Title: TG 18:0_32:2

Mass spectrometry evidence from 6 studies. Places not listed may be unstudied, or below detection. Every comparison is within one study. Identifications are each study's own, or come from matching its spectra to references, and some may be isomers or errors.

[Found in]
- N/TERT-1 cells (Homo sapiens) | 1 study
- blood serum (Homo sapiens) | 1 study
- blood plasma (Homo sapiens) | 1 study
- breast cancer cell lines (Homo sapiens) | 1 study
- EO771 cells (Mus musculus) | 1 study

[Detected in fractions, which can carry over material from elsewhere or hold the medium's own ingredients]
- BV-2 cells, culture medium (Mus musculus) | 1 study

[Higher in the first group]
- EDTA blood plasma of adults; 6-month convalescence vs acute COVID-19: 1.6-fold (n=117)
- mouse EO771 breast cancer cells; palmitoleic acid (5 µM, 2 days) vs DMSO: 23-fold (n=3)